Title: 11Z,14Z-Eicosadienoic acid

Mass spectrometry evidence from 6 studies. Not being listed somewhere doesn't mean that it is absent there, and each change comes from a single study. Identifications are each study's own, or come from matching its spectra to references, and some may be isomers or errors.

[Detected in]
- blood serum (Homo sapiens) [2 studies]
- feces (Capra hircus) [1 study]
- blood plasma (Gallus gallus) [1 study]
- blood plasma (Gallus gallus with Mycoplasma synoviae) [1 study]
- intestinal contents (Mus musculus) [1 study]
- gill (Scapharca subcrenata) [1 study]